## Urine metabolome of adults on an unprocessed-food diet in an inpatient feeding trial (1 to 382 of 765)

Adults admitted to a clinical research centre ate, as much as they liked, a diet with no energy from ultra-processed food (as defined by the Nova system) for two weeks, as one phase of a randomized crossover trial. Spot and 24-hour urine were collected mid-phase and at the end of the phase and profiled by untargeted liquid chromatography–tandem mass spectrometry.

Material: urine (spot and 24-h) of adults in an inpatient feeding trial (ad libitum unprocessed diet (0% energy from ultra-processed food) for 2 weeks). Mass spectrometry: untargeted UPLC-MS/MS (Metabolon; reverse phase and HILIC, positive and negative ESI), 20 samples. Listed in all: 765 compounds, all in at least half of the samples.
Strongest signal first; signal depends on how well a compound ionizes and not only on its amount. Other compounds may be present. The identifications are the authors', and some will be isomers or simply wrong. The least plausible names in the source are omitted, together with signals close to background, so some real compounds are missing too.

| rank | metabolite |
| --- | --- |
| 1 | Urea |
| 2 | Creatinine |
| 3 | Hippuric acid |
| 4 | Erythronic acid (tentative) |
| 5 | Creatine |
| 6 | Stachydrine |
| 7 | p-Cresol sulfate |
| 8 | 4-Hydroxyphenyllactic acid |
| 9 | Sulfate (tentative) |
| 10 | Carnitine |
| 11 | 2,3-Dihydroxybutyric acid |
| 12 | Trigonelline |
| 13 | Uric acid |
| 14 | Phenylacetylglutamine |
| 15 | Phosphate |
| 16 | N6,N6,N6-Trimethyllysine |
| 17 | 3-Hydroxy-3-methylglutaric acid |
| 18 | N,N,N-Trimethyl-alanylproline betaine |
| 19 | Threonic acid |
| 20 | Phenol sulfate |
| 21 | CAR 2:0 |
| 22 | Betaine |
| 23 | Trimethylamine N-oxide |
| 24 | ADMA or SDMA |
| 25 | Glutamine |
| 26 | Tartaric acid |
| 27 | Ethylmalonic acid |
| 28 | Gluconic acid |
| 29 | Succinic acid |
| 30 | Indoxyl sulfate |
| 31 | Arabonic acid or Xylonic acid |
| 32 | Pro-Hyp |
| 33 | Citric acid |
| 34 | cis-3,4-Methyleneheptanoylcarnitine |
| 35 | Ribonic acid |
| 36 | Phenylalanine |
| 37 | N6,N6-Dimethyllysine |
| 38 | Methylmalonic acid |
| 39 | 7-Methylguanine |
| 40 | Pi-Methylimidazoleacetic acid |
| 41 | 1-Methylnicotinamide |
| 42 | Catechol sulfate |
| 43 | 1,2,3-Benzenetriol sulfate |
| 44 | 3-Hydroxyhippuric acid |
| 45 | 2,4-Dihydroxybutanoic acid |
| 46 | CAR 4:0 |
| 47 | Lysine |
| 48 | 2-Oxoglutaric acid |
| 49 | Threonine |
| 50 | 3-Hydroxyphenylacetic acid |
| 51 | S-Methylcysteine sulfoxide |
| 52 | Glycine |
| 53 | Mannonic acid (tentative) |
| 54 | Ascorbic acid 3-sulfate (tentative) |
| 55 | Ascorbic acid 2-sulfate |
| 56 | Serine |
| 57 | 5-Aminovaleric acid betaine |
| 58 | Tryptophan |
| 59 | Lyxonic acid |
| 60 | N-Acetylisoputreanine |
| 61 | Taurine |
| 62 | 4-Acetamidobutanoic acid |
| 63 | 4-Methylcatechol sulfate |
| 64 | Leucine |
| 65 | Methylsuccinic acid |
| 66 | Histidine |
| 67 | Alanine |
| 68 | Pentonic acid (tentative) |
| 69 | 4-Pyridoxic acid |
| 70 | Malonic acid |
| 71 | Erythritol |
| 72 | Choline |
| 73 | 4-Hydroxyhippuric acid |
| 74 | 3-Aminoisobutyric acid |
| 75 | 3-Methylhistidine |
| 76 | Kynurenic acid |
| 77 | Pyroglutamic acid |
| 78 | N,N-Dimethyl-Pro-Pro |
| 79 | 4-Guanidinobutanoic acid |
| 80 | Asparagine |
| 81 | Tyrosine |
| 82 | Pseudouridine |
| 83 | N1-Methyl-2-pyridone-5-carboxamide |
| 84 | 2-Oxoglutaramic acid (tentative) |
| 85 | Dimethylglycine |
| 86 | Maleic acid |
| 87 | Valine |
| 88 | 3-Hydroxystachydrine (tentative) |
| 89 | Isoleucine |
| 90 | Xanthine |
| 91 | Picolinoylglycine |
| 92 | 3,4-Dihydroxybutyric acid |
| 93 | Glyceric acid |
| 94 | N-Acetylarginine |
| 95 | 2-O-Methylascorbic acid |
| 96 | N-Acetylputrescine |
| 97 | Malic acid |
| 98 | 3-Methyladipic acid |
| 99 | Cinnamoylglycine |
| 100 | 2-Hydroxyphenylacetic acid |
| 101 | 3-Methoxycatechol sulfate |
| 102 | 3-Methylglutaconic acid |
| 103 | 1-Methyladenosine |
| 104 | Glucuronic acid |
| 105 | 2-Keto-3-deoxygluconic acid |
| 106 | Galactonic acid |
| 107 | 2-Hydroxybutyric acid or 2-Hydroxyisobutyric acid |
| 108 | FA 7:1;DC (tentative) |
| 109 | Argininic acid (tentative) |
| 110 | Guaiacol sulfate |
| 111 | Orotic acid |
| 112 | 2,3-Dihydroxy-5-methylthio-4-pentenoic acid (tentative) |
| 113 | N-Acetylthreonine |
| 114 | Mannitol or Sorbitol |
| 115 | Azelaic acid |
| 116 | O-Sulfotyrosine |
| 117 | Hydantoin-5-propionic acid |
| 118 | 2-Hydroxy-3-methylbutyric acid |
| 119 | CAR 3:0 |
| 120 | Glucose |
| 121 | Gentisic acid |
| 122 | Imidazolelactic acid |
| 123 | 2,3-Dihydroxyisovaleric acid |
| 124 | Arginine |
| 125 | Urocanic acid |
| 126 | Arabitol or Xylitol |
| 127 | Hydroxyasparagine (tentative) |
| 128 | Dihydrouridine |
| 129 | Quinic acid |
| 130 | Androsterone glucuronide |
| 131 | Ascorbic acid |
| 132 | gamma-Carboxyglutamic acid |
| 133 | N2-Acetyl-N6,N6-dimethyllysine |
| 134 | N-Acetylglucosamine or N-Acetylgalactosamine |
| 135 | Carnosine |
| 136 | 3-Hydroxyisobutyric acid |
| 137 | Guanidoacetic acid |
| 138 | 3-Hydroxyisovalerylcarnitine |
| 139 | Levoglucosan |
| 140 | Piperidine |
| 141 | 3-Hydroxyadipic acid |
| 142 | 2-Methoxyresorcinol sulfate |
| 143 | alpha-Amino-epsilon-caprolactam |
| 144 | N1-Acetylspermidine or N8-Acetylspermidine |
| 145 | 3-Hydroxyisovaleric acid |
| 146 | N-Acetylasparagine |
| 147 | 1-Methyl-4-imidazoleacetic acid |
| 148 | 2-Acetamidophenol sulfate |
| 149 | Hydroxytrimethyllysine (tentative) |
| 150 | Pantothenic acid |
| 151 | N-Acetylglutamine |
| 152 | p-Cresol glucuronide (tentative) |
| 153 | Isocitric lactone |
| 154 | 5-Methylthioribose (tentative) |
| 155 | Vanillylmandelic acid |
| 156 | N-Methylpipecolic acid |
| 157 | Decadienedioic acid (tentative) |
| 158 | Glutamic acid |
| 159 | Allantoin |
| 160 | N-Acetylserine |
| 161 | Dehydroepiandrosterone sulfate |
| 162 | Tiglylglycine |
| 163 | 2-Aminophenol sulfate |
| 164 | N-Acetylneuraminic acid |
| 165 | N,N-Dimethylalanine |
| 166 | CAR 5:0;DC |
| 167 | Lactic acid |
| 168 | Xylose |
| 169 | CAR 5:0 |
| 170 | CAR 11:1 |
| 171 | Sedoheptulose |
| 172 | 3-Hydroxybutyrylglycine (tentative) |
| 173 | Etiocholanolone glucuronide |
| 174 | N-Acetylcitrulline |
| 175 | Citraconic acid or Glutaconic acid |
| 176 | 3-Ureidopropionic acid |
| 177 | scyllo-Inositol |
| 178 | N-Acetylalliin |
| 179 | 2-Isopropylmalic acid |
| 180 | 3-Amino-2-piperidone |
| 181 | N2,N5-Diacetylornithine |
| 182 | Glycolic acid |
| 183 | gamma-Glu-Val |
| 184 | Isovalerylglycine |
| 185 | 3-Methylglutaric acid or 2-Methylglutaric acid |
| 186 | Ribulose or Xylulose |
| 187 | N2,N2-Dimethylguanosine |
| 188 | Dopamine 3-O-sulfate |
| 189 | N-Acetylaspartic acid |
| 190 | 4-(Methylamino)butanoic acid |
| 191 | 3-Hydroxy-2-ethylpropionic acid |
| 192 | Hexanoylglutamine |
| 193 | Proline |
| 194 | Oxalic acid |
| 195 | Quinolinic acid |
| 196 | Hypoxanthine |
| 197 | Maltol sulfate |
| 198 | N-Methylproline |
| 199 | Tiglylcarnitine |
| 200 | 4-Hydroxyphenylacetic acid |
| 201 | Fucose |
| 202 | Androstenediol disulfate |
| 203 | N-Acetylcarnosine |
| 204 | 1-Methylinosine |
| 205 | Pimelic acid |
| 206 | Ornithine |
| 207 | Fructoselysine |
| 208 | 2-Methoxyhydroquinone sulfate |
| 209 | Dimethylguanidino valeric acid (tentative) |
| 210 | 4-Ureidobutyric acid |
| 211 | N-Acetyltaurine |
| 212 | Arabinose |
| 213 | N-Methylhydroxyproline (tentative) |
| 214 | N-Acetylhistidine |
| 215 | 2-Hydroxyadipic acid |
| 216 | N2-Acetyl-N6-methyllysine |
| 217 | N6-Methyllysine |
| 218 | Adipic acid |
| 219 | Suberic acid |
| 220 | Galactosylhydroxylysine |
| 221 | N-Acetylglutamic acid |
| 222 | 4-Allylpyrocatechol sulfate |
| 223 | Homostachydrine (tentative) |
| 224 | 1-Methylhistidine |
| 225 | 1-Ribosylimidazoleacetic acid (tentative) |
| 226 | Cysteine |
| 227 | 3-Hydroxysebacic acid |
| 228 | Deoxycarnitine |
| 229 | 1-Methyl-5-imidazolelactic acid |
| 230 | beta-Citrylglutamic acid |
| 231 | Uracil |
| 232 | Isocitric acid |
| 233 | Orotidine |
| 234 | Imidazolepropionic acid |
| 235 | 5-Aminopentanoic acid |
| 236 | 3-S-Cysteinyl-2-methylpropanoic acid (tentative) |
| 237 | Ectoine |
| 238 | 2,6-Dihydroxybenzoic acid |
| 239 | 5-Hydroxyindoleacetic acid |
| 240 | 16alpha-Hydroxy-DHEA 3-sulfate |
| 241 | Oxindole-3-acetic acid |
| 242 | Formiminoglutamic acid |
| 243 | myo-Inositol |
| 244 | Glycerol 3-phosphate |
| 245 | N-Acetyl-2-aminooctanoic acid (tentative) |
| 246 | Pro-Gly |
| 247 | Indoleacetyl glutamine |
| 248 | 2-Hydroxydecanedioic acid |
| 249 | 3-(3-Hydroxyphenyl)propionic acid sulfate |
| 250 | 6-Hydroxyindole sulfate |
| 251 | Ferulic acid 4-sulfate |
| 252 | Lanthionine |
| 253 | Eugenol sulfate |
| 254 | 6-Oxopiperidine-2-carboxylic acid |
| 255 | Fucitol |
| 256 | Vanilloylglycine |
| 257 | Allantoic acid |
| 258 | 2-Aminoadipic acid |
| 259 | 3-Methylglutarylcarnitine |
| 260 | Succinylcarnitine |
| 261 | ADMA |
| 262 | beta-Alanine |
| 263 | Androsterone sulfate |
| 264 | 1-Methylguanosine |
| 265 | 2-Hydroxyglutaric acid |
| 266 | Isobutyrylglycine |
| 267 | Dehydroascorbic acid |
| 268 | Homovanillic acid |
| 269 | Succinoyltaurine |
| 270 | Imidazoleacetic acid |
| 271 | N,N-Dimethyl-5-aminovaleric acid |
| 272 | 5'-Methylthioadenosine |
| 273 | N6-Carboxymethyllysine |
| 274 | CAR 6:0;DC |
| 275 | Adenosine |
| 276 | 3,4-Dihydroxyphenylacetic acid sulfate |
| 277 | Sumiki's acid |
| 278 | Pregnenetriol disulfate (tentative) |
| 279 | Indolepropionylglycine |
| 280 | Furaneol sulfate |
| 281 | N6-Acetyllysine |
| 282 | N-Acetylproline |
| 283 | 2-Furoylglycine |
| 284 | Guanidinosuccinic acid |
| 285 | Dihydrocaffeic acid sulfate |
| 286 | Hydroquinone sulfate |
| 287 | Tetrahydrocortisone glucuronide |
| 288 | Fructose |
| 289 | 2-Pyrrolidinone |
| 290 | 5-Hydroxylysine |
| 291 | Levulinoylcarnitine |
| 292 | Phosphocholine |
| 293 | S-(2-Carboxyethyl)cysteine |
| 294 | 2'-O-Methylcytidine |
| 295 | Argininosuccinic acid |
| 296 | 3-Hydroxybenzoic acid |
| 297 | Methyl 4-hydroxybenzoate sulfate |
| 298 | Hypaphorine |
| 299 | Indole-3-acetic acid |
| 300 | Cystathionine |
| 301 | Ferulylglycine |
| 302 | CAR 4:0;DC |
| 303 | Sulfolithocholylglycine (tentative) |
| 304 | 3-Hydroxypyridine sulfate |
| 305 | 3-Hydroxyanthranilic acid |
| 306 | Phenylacetylglutamic acid |
| 307 | Kynurenine |
| 308 | Salicylic acid |
| 309 | cis-3,4-Methyleneheptanoylglycine |
| 310 | Thymol sulfate |
| 311 | 5-Hydroxypicolinic acid |
| 312 | Glycodeoxycholic acid 3-sulfate |
| 313 | Leu-Hyp (tentative) |
| 314 | S-Sulfocysteine |
| 315 | Tetrahydrocortisol glucuronide |
| 316 | 4-Methylguaiacol sulfate |
| 317 | C-Glycosyltryptophan |
| 318 | Carboxysuccinic acid |
| 319 | Picolinic acid |
| 320 | 11beta-Hydroxyandrosterone 3-glucuronide |
| 321 | Galactosylglycerol |
| 322 | Citrulline |
| 323 | 3-Hydroxyindolin-2-one sulfate |
| 324 | SDMA |
| 325 | Dopamine 4-sulfate |
| 326 | gamma-Glu-Ile (tentative) |
| 327 | Cortolone glucuronide |
| 328 | 3-Hydroxyphenylacetylcarnitine |
| 329 | Ribitol |
| 330 | 2,3-Dihydroxy-2-methylbutanoic acid |
| 331 | Indolelactic acid |
| 332 | N-Acetylisoleucine |
| 333 | Phenylacetylaspartic acid |
| 334 | Pimeloylcarnitine or 3-Methyladipoylcarnitine |
| 335 | N6-(1-Carboxyethyl)lysine |
| 336 | CAR 8:0;OH |
| 337 | N-Acetylvaline |
| 338 | N1,N8-Diacetylspermidine (tentative) |
| 339 | Allothreonine |
| 340 | 4-Octenedioic acid |
| 341 | 1-Methyladenine |
| 342 | Pipecolic acid |
| 343 | Methionine sulfone |
| 344 | 3-Methylcrotonylglycine |
| 345 | 4-Hydroxyphenylacetylglutamine |
| 346 | Homovanillic acid sulfate |
| 347 | CAR 4:0;OH |
| 348 | Acisoga |
| 349 | Guanine |
| 350 | N-Acetyl-S-allylcysteine |
| 351 | 3-Hydroxyphenylacetylglutamine |
| 352 | Fumaric acid |
| 353 | N-Methyltaurine |
| 354 | Oxindolylalanine |
| 355 | N-Acetylhistamine |
| 356 | Glutaric acid |
| 357 | Methionine sulfoxide |
| 358 | Homocitrulline |
| 359 | N-Acetylhomocitrulline |
| 360 | beta-Guanidinopropionic acid |
| 361 | 4-Methoxyphenol sulfate |
| 362 | 3-Hydroxybutyric acid |
| 363 | trans-2-Hexenoylglycine |
| 364 | 2,3-Dihydroxy-3-methylvaleric acid |
| 365 | Tyramine |
| 366 | 2-Methylbutyrylglycine |
| 367 | Anserine |
| 368 | 4-Hydroxyphenylacetoylcarnitine |
| 369 | N-Acetyl-beta-alanine |
| 370 | Mesaconic acid |
| 371 | N4-Acetylcytidine |
| 372 | Phenylacetylglycine |
| 373 | beta-Homoproline |
| 374 | gamma-Glu-Thr |
| 375 | CAR 12:1 |
| 376 | N-Acetyl-2-aminoadipic acid |
| 377 | CAR 7:0 |
| 378 | 3-Methylcytidine |
| 379 | N2-Acetyllysine |
| 380 | 4-Allylphenol sulfate |
| 381 | 1-Methylhypoxanthine |
| 382 | 3-Hydroxysuberic acid |

The most intense signals are urea, creatinine and hippuric acid, followed by creatine and plant-derived betaines such as stachydrine and trigonelline. Gut microbial co-metabolites like p-cresol sulfate, phenylacetylglutamine and indoxyl sulfate also rank high. Urine concentration varies with hydration and collection type, so intensities partly reflect dilution.